# N-Acetylglucosamine

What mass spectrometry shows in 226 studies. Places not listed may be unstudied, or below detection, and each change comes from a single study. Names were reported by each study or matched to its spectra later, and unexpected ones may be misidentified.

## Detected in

- feces (Mus musculus)  28 studies
- liver (Mus musculus)  17 studies
- feces (Homo sapiens)  16 studies
- blood (Homo sapiens)  7 studies
- colon contents (Mus musculus)  6 studies
- blood serum (Mus musculus)  6 studies
- blood plasma (Homo sapiens)  5 studies
- urine (Homo sapiens)  5 studies
- cecal contents (Mus musculus)  5 studies
- rumen fluid (Bos taurus)  3 studies
- cecal contents (Gallus gallus)  3 studies
- saliva (Homo sapiens)  3 studies
- red blood cells (Homo sapiens)  3 studies
- feces (Rattus norvegicus)  3 studies
- feces (Bos taurus)  2 studies
- milk (Bos taurus)  2 studies
- blood serum (Homo sapiens)  2 studies
- blood plasma (Mus musculus)  2 studies
- hepatocellular carcinoma (Mus musculus)  2 studies
- intestinal contents (Mus musculus)  2 studies
- bone marrow-derived macrophages (Mus musculus)  2 studies
- liver (Oncorhynchus mykiss)  2 studies
- kidney (Rattus norvegicus)  2 studies
- bloodstream form (Trypanosoma brucei)  2 studies
- cultured cells (Acinetobacter baumannii)  1 study
- salivary gland (Aedes aegypti)  1 study
- skin (Anas platyrhynchos)  1 study
- embryo (Anopheles gambiae)  1 study
- hindgut (Apis mellifera)  1 study
- root (Arabidopsis thaliana)  1 study
- mycelium (Aspergillus fumigatus)  1 study
- midgut (Bombyx mori)  1 study
- whole organism (Bombyx mori)  1 study
- whole larva (Bombyx mori)  1 study
- liver (Bos grunniens)  1 study
- milk (Bos grunniens)  1 study
- liver (Bos taurus)  1 study
- rectal contents (Bos taurus)  1 study
- colostrum (Bos taurus)  1 study
- milk (Bubalus bubalis)  1 study
- milk (Camelus bactrianus)  1 study
- cultured cells (Candida glabrata)  1 study
- cerebrospinal fluid (Canis lupus familiaris)  1 study
- rectal contents (Capra hircus)  1 study
- milk (Capra hircus)  1 study
- feces (Capra hircus)  1 study
- uterus (Capra hircus)  1 study
- feces (Cervus elaphus)  1 study
- cultured cells (Chaetoceros affinis)  1 study
- seed (Chenopodium album)  1 study
- seed (Chenopodium formosanum)  1 study
- seed (Chenopodium quinoa)  1 study
- cultured cells (Chromochloris zofingiensis)  1 study
- intestinal contents (Cyprinus carpio)  1 study
- hindgut (Cyprinus carpio)  1 study
- hindgut (Cyprinus carpio with Aeromonas hydrophila)  1 study
- cultured cells (Enterococcus faecalis)  1 study
- milk (Equus asinus)  1 study
- milk (Equus caballus)  1 study
- blood serum (Felis catus)  1 study
- lung (Gallus gallus)  1 study
- lung (Gallus gallus with Avian orthoavulavirus 1)  1 study
- ileal contents (Gallus gallus)  1 study
- blood serum (Gallus gallus)  1 study
- jejunal contents (Gallus gallus)  1 study
- cultured cells (Gephyrocapsa oceanica)  1 study
- tempeh (Glycine max with Rhizopus sp.)  1 study
- HEK293 cells (Homo sapiens)  1 study
- liver (Homo sapiens)  1 study
- vaginal secretion (Homo sapiens)  1 study
- HCT116 cells (Homo sapiens)  1 study
- H1792 cells (Homo sapiens)  1 study
- seminal plasma (Homo sapiens)  1 study
- kidney (Homo sapiens)  1 study
- biliary organoids (Homo sapiens)  1 study
- AGS cells (Homo sapiens with Helicobacter pylori)  1 study
- AGS cells (Homo sapiens with Helicobacter pylori with Latilactobacillus sakei)  1 study
- AGS cells (Homo sapiens)  1 study
- corneal epithelial cells (Homo sapiens)  1 study
- corneal epithelial cells (Homo sapiens with Panax notoginseng)  1 study
- A2780/DDP cells (Homo sapiens)  1 study
- ciPTEC cells (Homo sapiens)  1 study
- sputum (Homo sapiens)  1 study
- SCC13 cells (Homo sapiens)  1 study
- semen (Homo sapiens)  1 study
- ciPTEC-14.4 cells (Homo sapiens)  1 study
- activated T cells (Homo sapiens)  1 study
- milk (Homo sapiens)  1 study
- nasal mucus (Homo sapiens)  1 study
- ascending aorta (Homo sapiens)  1 study
- synovial fluid (Homo sapiens)  1 study
- grain (Hordeum vulgare)  1 study
- cultured cells (Klebsiella pneumoniae)  1 study
- bud (Lycium barbarum)  1 study
- forewing (Lycorma delicatula)  1 study
- anterior insular cortex (Macaca fascicularis)  1 study
- parietal cortex (Macaca fascicularis)  1 study
- primary visual cortex (Macaca fascicularis)  1 study
- feces (Manis javanica with Manis pentadactyla)  1 study
- duodenal contents (Mus musculus)  1 study
- jejunal contents (Mus musculus)  1 study
- ileal contents (Mus musculus)  1 study
- feces (Mus musculus with Romboutsia ilealis)  1 study
- heart (Mus musculus)  1 study
- tumor-associated macrophages (Mus musculus)  1 study
- bone marrow-derived dendritic cells (Mus musculus)  1 study
- femur (Mus musculus)  1 study
- feces (Mus musculus with Rhizopus microsporus)  1 study
- RAW264.7 cells (Mus musculus)  1 study
- jejunum (Mus musculus)  1 study
- BV-2 cells (Mus musculus)  1 study
- colon (Mus musculus)  1 study
- CD4+ T cells (Mus musculus)  1 study
- colorectal tumor (Mus musculus)  1 study
- colonic contents (Mus musculus)  1 study
- brain (Mus musculus)  1 study
- peritoneal macrophages (Mus musculus)  1 study
- macrophages (Mus musculus)  1 study
- bone marrow stromal cells (Mus musculus)  1 study
- kidney (Mus musculus)  1 study
- longissimus dorsi muscle (Oryctolagus cuniculus)  1 study
- colonic contents (Ovis aries)  1 study
- feces (Ovis aries)  1 study
- longissimus dorsi muscle (Ovis aries)  1 study
- milk (Ovis aries)  1 study
- feces (Panthera tigris altaica)  1 study
- hepatopancreas (Penaeus vannamei)  1 study
- cultured cells (Prymnesium polylepis)  1 study
- cultured cells (Pseudomonas aeruginosa)  1 study
- liver (Rattus norvegicus)  1 study
- esophagus (Rattus norvegicus)  1 study
- urine (Rattus norvegicus)  1 study
- cultured cells (Schizosaccharomyces pombe)  1 study
- cultured cells (Staphylococcus aureus)  1 study
- cultured cells (Streptomyces clavuligerus)  1 study
- blood plasma (Sus scrofa)  1 study
- feces (Sus scrofa)  1 study
- Sertoli cells (Sus scrofa)  1 study
- milk (Sus scrofa)  1 study
- jejunal contents (Sus scrofa)  1 study
- feces (Taeniopygia guttata)  1 study
- pupa (Telenomus remus)  1 study
- cultured cells (Thalassiosira pseudonana)  1 study
- fruiting body (Tremella fuciformis)  1 study
- compost (microbial community)  1 study
- enrichment culture (microbial community)  1 study
- compost (microbial community with Agaricus bisporus)  1 study
- rhizosphere soil (microbial community with Arachis hypogaea)  1 study

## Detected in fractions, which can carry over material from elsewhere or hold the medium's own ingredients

- cell suspension culture, soluble fraction (Arabidopsis thaliana)  1 study
- cultured cells, culture medium (Aspergillus fumigatus)  1 study
- duodenum, mucus (Camelus bactrianus)  1 study
- jejunum, mucus (Camelus bactrianus)  1 study
- ileum, mucus (Camelus bactrianus)  1 study
- flower, culture medium (Dendrobium officinale)  1 study
- cultured cells, culture medium (Enterococcus faecium)  1 study
- cultured cells, outer membrane vesicles (Escherichia coli)  1 study
- root, root exudates (Galium mollugo)  1 study
- root, root exudates (Galium verum)  1 study
- seawater, dissolved metabolites (Gorgonia ventalina)  1 study
- red blood cells, erythrocytes (Homo sapiens)  1 study
- cultured cells, culture medium (Lacticaseibacillus rhamnosus)  1 study
- cultured cells, culture medium (Lactobacillus plantarum)  1 study
- cultured cells, culture medium (Lactobacillus rhamnosus)  1 study
- cultured cells, outer membrane vesicles (Lactococcus lactis)  1 study
- cultured cells, culture medium (Limosilactobacillus fermentum)  1 study
- seawater, dissolved metabolites (Plexaura homomalla)  1 study
- cultured cells, culture medium (Rhizopus microsporus)  1 study
- cultured cells, extracellular vesicles (Shewanella oneidensis)  1 study
- seawater, dissolved metabolites (Siderastrea siderea)  1 study
- cultured cells, culture medium (Thalassiosira pseudonana with Stenotrophomonas sp. SKA14)  1 study
- cultured cells, culture medium (Thalassiosira pseudonana with Polaribacter dokdonensis)  1 study
- sponge-associated seawater, dissolved organic matter (microbial community with Iotrochota birotulata)  1 study
- sponge-associated seawater, dissolved organic matter (microbial community with Niphates digitalis)  1 study
- gut microbiome culture, culture medium (microbial community)  1 study

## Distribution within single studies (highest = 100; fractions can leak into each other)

- Homo sapiens: red blood cells 100, blood 82, blood plasma 9
- Homo sapiens: red blood cells 100, blood 68, blood plasma 3

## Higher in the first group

- 10 mM lactic acid vs control medium (12 days) [human T cells expanded in culture from peripheral blood mononuclear cells after anti-CD3/CD28 activation]: 2.3× (n=4)
- nitrogen stress vs nutrient replete [cultured cells of the haptophyte Prymnesium (Chrysochromulina) polylepis CCMP1757]: 13× (n=3)
- low-virulent vs high-virulent clinical strains [cells of clinical Acinetobacter baumannii isolates grown in LB medium to OD600 1.0]: 1.5× (n=10)
- high-fat diet vs control diet [feces of mice]: 2.7× (n=3)
- inflammatory bowel disease vs healthy controls [human feces]: 1.9× (n=43)
- BeeCom lacking Lactobacillus vs full BeeCom [hindguts of gnotobiotic Apis mellifera carnica worker bees]: 14× (n=8)
- tetracycline vs saline [liver of male ICR mice]: 2.3× (n=7)
- rsl2 rsl4 double mutant vs wild type Col-0 [roots of soil-grown Arabidopsis thaliana plants]: 4.5× (n=3)

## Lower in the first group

- cisplatin (10 µM, 24 h) vs control [cisplatin-resistant human A2780/DDP ovarian cancer cells]: 4.7× (n=3)
- nitrogen stress vs nutrient replete [cultured cells of the coccolithophore Gephyrocapsa oceanica RCC1303]: 2.3× (n=3)
- pooled human serum (2 h) vs RPMI 1640 medium, strain AJ218 [cells of Klebsiella pneumoniae clinical isolate AJ218]: 6.6× (n=6)
- strain KPC2 vs strain AJ218, both in RPMI 1640 medium [cells of Klebsiella pneumoniae clinical isolate KPC2 vs cells of Klebsiella pneumoniae clinical isolate AJ218]: 3.1× (n=6)
- DSS-induced colitis vs healthy [feces of mice]: 4× (n=9)
- hypoxic-ischemic brain damage vs sham surgery, both given saline [colonic and rectal feces of neonatal Wistar rats]: 1.6× (n=6)
- wild vs captive red deer [feces of Gansu red deer (Cervus elaphus kansuensis)]: 2.2× (n=6)
- anemia of chronic renal failure vs healthy controls [feces of adults]: 2.2× (n=20)
- colonized with full BeeCom vs microbiota-deprived [hindguts of gnotobiotic Apis mellifera carnica worker bees]: 17× (n=10)
- early supplementary milk replacer vs sow's milk only [jejunal contents of 21-day-old Bamei suckling piglets]: 1.7× (n=17)
- ccRCC tumour vs adjacent normal kidney [surgically resected human kidney tissue from clear cell renal cell carcinoma patients]: 1.5× (n=11)

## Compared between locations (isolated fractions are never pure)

- plasma vs whole blood [Homo sapiens]: 16× lower (n=4)
- colonic vs duodenal contents, control mice [Mus musculus]: 3.2× higher (n=6)
- ileal vs duodenal Peyer's patches [Camelus bactrianus mucus]: 3× higher (n=6)
- red blood cells vs plasma, after 10 h fasting [Homo sapiens]: 7.8× higher (n=4)
- red blood cells vs plasma [Homo sapiens]: 8.3× higher (n=3)
- red blood cell fraction vs plasma [Homo sapiens]: 23× higher (n=4)